9,10,13-TriHOME

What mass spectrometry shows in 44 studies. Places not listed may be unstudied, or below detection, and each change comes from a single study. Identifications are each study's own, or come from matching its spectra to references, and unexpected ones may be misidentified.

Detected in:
feces (Homo sapiens)  3 studies
leaf (Camellia sinensis)  2 studies
leaf (Nicotiana tabacum)  2 studies
leaf (Arachis hypogaea)  1 study
leaf (Avena sativa)  1 study
leaf (Camellia lanceoleosa)  1 study
root (Camellia lanceoleosa)  1 study
stem (Camellia lanceoleosa)  1 study
flower (Camellia lanceoleosa)  1 study
seed coat (Camellia lanceoleosa)  1 study
inflorescence (Cannabis sativa)  1 study
seed (Capsicum annuum)  1 study
placenta (Capsicum annuum)  1 study
calyx (Capsicum annuum)  1 study
fruit stalk (Capsicum annuum)  1 study
shoot apical meristem (Carica papaya)  1 study
root (Cucurbita pepo)  1 study
leaf (Ginkgo biloba)  1 study
leaf (Glycine max)  1 study
root (Glycine max)  1 study
seed (Glycine max)  1 study
stem (Glycine max)  1 study
blood plasma (Homo sapiens)  1 study
nasal mucus (Homo sapiens)  1 study
leaf (Kandelia obovata)  1 study
bud (Lycium barbarum)  1 study
flower bud (Malus domestica)  1 study
root (Medicago sativa)  1 study
intestinal contents (Mus musculus)  1 study
blood serum (Mus musculus)  1 study
feces (Mus musculus)  1 study
blood plasma (Mus musculus)  1 study
root (Nicotiana tabacum)  1 study
leaf (Osmanthus fragrans)  1 study
rhizome (Paris fargesii)  1 study
rhizome (Paris forrestii)  1 study
rhizome (Paris polyphylla var. yunnanensis)  1 study
feces (Rattus norvegicus)  1 study
leaf (Solanum lycopersicum)  1 study
root tip (Solanum lycopersicum)  1 study
fruit (Solanum lycopersicum)  1 study
shoot (Solanum tuberosum)  1 study
leaf (Solanum tuberosum)  1 study
leaf (Solanum tuberosum with Phytophthora infestans)  1 study
root (Sorghum bicolor)  1 study
colon contents (Sus scrofa)  1 study
jejunal contents (Sus scrofa)  1 study
leaf (Triticum aestivum)  1 study
fermented mung bean sour liquid (microbial community with Vigna radiata)  1 study
rhizosphere soil (microbial community with Salix matsudana)  1 study

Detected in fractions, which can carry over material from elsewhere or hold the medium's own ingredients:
leaf, nanovesicles (Eruca vesicaria subsp. sativa)  1 study
fruit, extracellular vesicles (Hippophae rhamnoides)  1 study
root, root exudates (Musa acuminata)  1 study

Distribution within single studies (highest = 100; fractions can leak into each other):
Capsicum annuum: calyx 100, fruit stalk 92, seed 29, placenta 10, down to pericarp 4
Camellia lanceoleosa: seed coat 100, stem 51, root 17, leaf 9, down to seed kernel 4

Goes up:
embryos of developing Juglans mandshurica fruit; 50 vs 30 days after pollination: 3.2× (n=3)
embryos of developing Juglans mandshurica fruit; 70 vs 30 days after pollination: 3.2× (n=3)
embryos of developing Juglans mandshurica fruit; 90 vs 30 days after pollination: 3.3× (n=3)
leaves (7th leaf, midrib removed, at flower budding) of cigar tobacco Nicotiana tabacum cultivar Haiyan 101; calcium and magnesium deficiency vs complete Hoagland's solution: 1.8× (n=6)
leaves of Kandelia obovata seedlings; freezing at -4 °C vs 8 °C, Zhejiang cultivar: 2.8× (n=6)
leaves of Kandelia obovata seedlings; recovery at 4 °C vs freezing at -4 °C, Zhejiang cultivar: 2.9× (n=6)
leaves of Kandelia obovata seedlings; northern Zhejiang vs southern Fujian cultivar, both frozen at -4 °C: 2.2× (n=6)
roots of Cucurbita pepo cv. Xinhu 105 seedlings; hydrogen-rich water vs water (1 day): 1.5× (n=3)
roots of Cucurbita pepo cv. Xinhu 105 seedlings; hydrogen-rich water vs water, both with 200 mM NaCl (1 day): 1.5× (n=3)

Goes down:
roots of Cucurbita pepo cv. Xinhu 105 seedlings; 200 mM NaCl vs water (1 day): 1.9× (n=3)

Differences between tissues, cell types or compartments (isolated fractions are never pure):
Capsicum annuum; calyx vs pericarp: 22× higher (n=3)
Camellia lanceoleosa; flower vs leaf: 1.8× lower (n=3)
Capsicum annuum; placenta vs pericarp: 2.5× higher (n=3)
Camellia lanceoleosa; root vs leaf: 1.8× higher (n=3)
Solanum lycopersicum; root tip vs leaf, control plants: 5× higher (n=6)
Capsicum annuum; seed vs pericarp: 7.8× higher (n=3)
Camellia lanceoleosa; seed kernel vs seed coat: 30× lower (n=3)
Camellia lanceoleosa; stem vs leaf: 5.1× higher (n=3)